**Untargeted positive-mode LC-MS of human serum from sepsis patients and healthy volunteers**

Serum was taken from adults meeting the Sepsis-3 definition within 12 h of hospital admission and from age- and sex-matched healthy volunteers recruited at a health check-up centre. It was then profiled by untargeted reverse-phase liquid chromatography–tandem mass spectrometry in positive ionization mode. Sepsis is a life-threatening organ dysfunction caused by a dysregulated host response to infection, and it often damages the intestinal barrier.

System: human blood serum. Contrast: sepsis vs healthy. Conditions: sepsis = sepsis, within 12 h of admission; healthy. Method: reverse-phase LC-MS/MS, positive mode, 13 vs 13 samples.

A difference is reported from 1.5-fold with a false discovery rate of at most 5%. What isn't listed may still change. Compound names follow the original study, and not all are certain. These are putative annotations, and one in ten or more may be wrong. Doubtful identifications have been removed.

Of 48 compounds compared, 1 was higher and none lower in “sepsis” than in “healthy”.

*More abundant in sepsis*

| Compound | Fold change | Replicates agreeing | q |
| --- | --- | --- | --- |
| Sphinganine | 4.2-fold | 13/13 | 8e-06 |

Sphinganine is the saturated sphingoid base of de novo sphingolipid synthesis, made from serine and palmitoyl-CoA and then acylated to dihydroceramides. The patients were hospitalized and being treated, and medicines were detected in their serum, so the difference may partly reflect treatment or acute illness in general rather than sepsis alone.